## Metabolite changes under nitrogen stress in the coccolithophore Gephyrocapsa oceanica

Gephyrocapsa oceanica is a calcifying haptophyte, or coccolithophore, that forms blooms in coastal seas. Cultures were grown in seawater medium with 1 µM nitrate instead of 100 µM, with phosphate held at 6 µM. They were harvested once growth and cell yield had dropped below those of replete controls, which were harvested in exponential phase. Intracellular metabolites were measured by targeted LC-MS and expressed per cell.

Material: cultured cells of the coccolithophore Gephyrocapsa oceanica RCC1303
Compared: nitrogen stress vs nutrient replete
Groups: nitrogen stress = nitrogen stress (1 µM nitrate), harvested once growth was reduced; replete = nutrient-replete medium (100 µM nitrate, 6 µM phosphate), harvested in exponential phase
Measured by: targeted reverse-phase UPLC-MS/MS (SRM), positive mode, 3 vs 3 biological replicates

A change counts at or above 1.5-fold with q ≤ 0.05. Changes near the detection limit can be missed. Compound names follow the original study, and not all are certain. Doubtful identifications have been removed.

Of 66 compounds compared, 5 were higher and 21 lower in “nitrogen stress” than in “replete”.

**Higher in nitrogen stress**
compound	fold	consistent_replicates
Tryptophan	5.4-fold	3/3
Thiamine	3.5-fold	3/3
Trehalose	2.7-fold	3/3
Phenylalanine	2.2-fold	3/3
meso-2,6-Diaminopimelic acid	1.7-fold	3/3

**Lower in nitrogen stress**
name	fold	consistent_replicates
Glutamine	21-fold	3/3
Chitobiose	7.2-fold	2/2
Arginine	4.2-fold	3/3
Choline	3.3-fold	3/3
Proline	3.2-fold	3/3
Valine	3.2-fold	3/3
GABA	3.1-fold	3/3
Betaine	3-fold	3/3
S-Adenosylmethionine	3-fold	3/3
Phosphoserine	2.9-fold	3/3
Asparagine	2.5-fold	3/3
5'-Deoxyadenosine	2.4-fold	3/3
N-Acetylglucosamine	2.3-fold	3/3
4-Amino-5-aminomethyl-2-methylpyrimidine	2.2-fold	3/3
4-Aminobenzoic acid	2-fold	3/3
Guanine	2-fold	3/3
Hypoxanthine	1.9-fold	3/3
Glutathione disulfide	1.7-fold	3/3
Homarine	1.7-fold	3/3
Dimethylsulfoniopropionate	1.7-fold	3/3
Lysine	1.6-fold	3/3

Glutamine, the first product of ammonium assimilation, falls most steeply. Arginine, proline, asparagine and GABA also decline, a pattern typical of reduced nitrogen assimilation. Stressed and control cultures were necessarily at different growth stages, so some differences may reflect slower growth as well as nitrogen supply.